**N-Acetylcadaverine**

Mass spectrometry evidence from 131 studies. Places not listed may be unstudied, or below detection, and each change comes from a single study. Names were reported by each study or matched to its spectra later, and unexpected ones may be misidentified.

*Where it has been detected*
  feces (Mus musculus) [33 studies]
  feces (Homo sapiens) [23 studies]
  cecal contents (Mus musculus) [9 studies]
  blood plasma (Homo sapiens) [6 studies]
  rumen fluid (Bos taurus) [5 studies]
  colon contents (Mus musculus) [5 studies]
  cecal contents (Gallus gallus) [3 studies]
  urine (Homo sapiens) [3 studies]
  blood serum (Homo sapiens) [3 studies]
  cecal contents (Rattus norvegicus) [3 studies]
  feces (Rattus norvegicus) [3 studies]
  saliva (Homo sapiens) [2 studies]
  intestinal contents (Mus musculus) [2 studies]
  rumen fluid (Ovis aries) [2 studies]
  rectal contents (Bos taurus) [1 study]
  feces (Felis catus) [1 study]
  HEK293 cells (Homo sapiens) [1 study]
  colorectal tumor (Homo sapiens) [1 study]
  vagina (Homo sapiens) [1 study]
  colostrum (Homo sapiens) [1 study]
  bronchial epithelial lining fluid (Homo sapiens) [1 study]
  nasal lavage fluid (Homo sapiens) [1 study]
  sputum (Homo sapiens) [1 study]
  meconium (Homo sapiens) [1 study]
  oropharynx (Homo sapiens) [1 study]
  MCF-7 cells (Homo sapiens) [1 study]
  MDA-MB-231 cells (Homo sapiens) [1 study]
  glioblastoma xenograft (Homo sapiens with Mus musculus) [1 study]
  jejunal contents (Mus musculus) [1 study]
  ileal contents (Mus musculus) [1 study]
  feces (Mus musculus with Rhizopus microsporus) [1 study]
  feces (Mus musculus with Limosilactobacillus fermentum) [1 study]
  feces (Mus musculus with Saccharomyces boulardii) [1 study]
  blood serum (Mus musculus) [1 study]
  colon (Mus musculus) [1 study]
  colonic contents (Mus musculus) [1 study]
  gut contents (Mus musculus) [1 study]
  intestinal contents (Mus musculus with Escherichia coli) [1 study]
  stomach (Mus musculus) [1 study]
  placenta (Mus musculus) [1 study]
  peritoneal macrophages (Mus musculus) [1 study]
  grain (Oryza sativa) [1 study]
  colonic contents (Ovis aries) [1 study]
  feces (Ovis aries) [1 study]
  rumen contents (Ovis aries) [1 study]
  colon (Rattus norvegicus) [1 study]
  urine (Rattus norvegicus) [1 study]
  intestinal contents (Siniperca chuatsi) [1 study]
  cultured cells (Streptomyces virginiae) [1 study]
  blood serum (Sus scrofa) [1 study]
  feces (Sus scrofa) [1 study]
  feces (Trachemys scripta elegans) [1 study]
  facial skin (microbial community with Mus musculus) [1 study]
  supragingival dental plaque (microbial community with Homo sapiens) [1 study]

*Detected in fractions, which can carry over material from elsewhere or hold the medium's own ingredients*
  cultured cells, culture medium (Klebsiella aerogenes) [1 study]
  cultured cells, culture medium (Pseudarthrobacter oxydans) [1 study]
  cultured cells, culture medium (Sphingomonas montis) [1 study]
  in vitro gut fermenter, ascending colon compartment, culture medium (microbial community) [1 study]
  in vitro gut fermenter, transverse colon compartment, culture medium (microbial community) [1 study]
  in vitro gut fermenter, descending colon compartment, culture medium (microbial community) [1 study]

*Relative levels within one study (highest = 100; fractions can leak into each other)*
  Homo sapiens: in vitro gut fermenter, transverse colon compartment culture medium 100, in vitro gut fermenter, descending colon compartment culture medium 91, feces 27, in vitro gut fermenter, ascending colon compartment culture medium 18

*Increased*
  non-absorbable antibiotics vs saline, both after total lung irradiation — feces of mice — 1.9× (n=6)
  fecal microbiota transplantation vs none after antibiotics, both PRV-infected (2 dpi) — feces of mice — 7.4× (n=4)
  black rice varieties vs red rice varieties — mature unmilled grains of Asian rice (Oryza sativa) varieties — 1.9× (n=24)
  ultra-processed diet vs unprocessed diet (2 weeks each, crossover) — urine (spot and 24-h) of adults in an inpatient feeding trial — 2.8× (n=20)
  high sugar diet (7 days) vs control diet, both refed with glucose — bodies (thorax and abdomen) of adult male Drosophila melanogaster (w1118CS) — 2.9× (n=5)

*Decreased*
  Charles River (hyperparasitemia-susceptible) vs Jackson (resistant) vendor mice — cecal content of 7-week-old female C57BL/6 mice — 2.9× (n=6)
  Envigo (hyperparasitemia-susceptible) vs Jackson (resistant) vendor mice — cecal content of 7-week-old female C57BL/6 mice — 3.8× (n=6)
  confrontation culture with fungal pathogen vs KH13 grown alone — mycelium of Streptomyces strain KH13 (Streptomyces virginiae) scraped from CPDA plates — 3.8× (n=3)
  high-fat diet vs control diet — feces of mice — 4.3× (n=3)
  antibiotic treatment vs untreated — feces of female C57BL/6J mice — 26× (n=8)

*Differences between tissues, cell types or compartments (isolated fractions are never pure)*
  colonic vs duodenal contents, control mice — Mus musculus — 15× higher (n=6)
  descending colon vs ascending colon compartment — culture supernatant from the descending colon compartment of a SHIME in vitro gut fermenter inoculated with human feces vs culture supernatant from the ascending colon compartment of a SHIME in vitro gut fermenter inoculated with human feces — 4.4× higher (n=26)
  transverse colon vs ascending colon compartment — culture supernatant from the transverse colon compartment of a SHIME in vitro gut fermenter inoculated with human feces vs culture supernatant from the ascending colon compartment of a SHIME in vitro gut fermenter inoculated with human feces — 4.5× higher (n=26)